Title: Thr-Asn

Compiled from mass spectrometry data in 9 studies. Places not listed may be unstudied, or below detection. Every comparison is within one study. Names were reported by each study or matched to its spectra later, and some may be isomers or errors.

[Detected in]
- whole body (Anopheles coluzzii with Plasmodium falciparum)  1 study
- intestinal contents (Cyprinus carpio)  1 study
- cultured cells (Escherichia coli)  1 study
- intestinal contents (Gallus gallus)  1 study
- colon (Macaca fascicularis)  1 study
- tumor-associated macrophages (Mus musculus)  1 study
- cecal contents (Mus musculus)  1 study

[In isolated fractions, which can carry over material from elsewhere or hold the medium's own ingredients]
- cultured cells, outer membrane vesicles (Lactococcus lactis)  1 study
- cultured cells, culture medium (Rhizopus microsporus)  1 study